Title: Targeted metabolites in dissolved organic matter of ambient seawater next to Verongula rigida sponges, Florida Keys

Verongula rigida is a Caribbean sponge with abundant microbial symbionts. Incurrent water was collected with slow in situ bottle sampling from beside individual sponges on Florida Keys reefs. The water was filtered at 0.2 µm, and its dissolved organic matter was concentrated by PPL solid-phase extraction. Selected metabolites were quantified by positive-mode LC-MS/MS against calibration standards.

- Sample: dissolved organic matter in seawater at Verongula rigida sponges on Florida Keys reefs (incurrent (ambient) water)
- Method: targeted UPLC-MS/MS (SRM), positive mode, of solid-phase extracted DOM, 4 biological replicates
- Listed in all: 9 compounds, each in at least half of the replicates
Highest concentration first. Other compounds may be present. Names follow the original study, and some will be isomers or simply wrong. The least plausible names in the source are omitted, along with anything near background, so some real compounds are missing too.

Phenylalanine; Choline: found in 3 of 4; Tyrosine; 4-Amino-5-aminomethyl-2-methylpyrimidine: found in 3 of 4; Guanine: found in 3 of 4; Glutathione disulfide: found in 2 of 4; 4-Aminobenzoic acid: found in 2 of 4; GABA: found in 2 of 4; AMP: found in 2 of 4.

The two aromatic amino acids, phenylalanine and tyrosine, are among the three most abundant compounds in this panel, alongside choline.